TG 18:3_30:1

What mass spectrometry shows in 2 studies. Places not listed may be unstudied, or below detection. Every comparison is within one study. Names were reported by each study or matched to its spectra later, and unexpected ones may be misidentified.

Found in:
breast cancer cell lines (Homo sapiens)	1 study
EO771 cells (Mus musculus)	1 study

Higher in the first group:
palmitoleic acid (5 µM, 2 days) vs DMSO [mouse EO771 breast cancer cells]: 5.5x (n=3)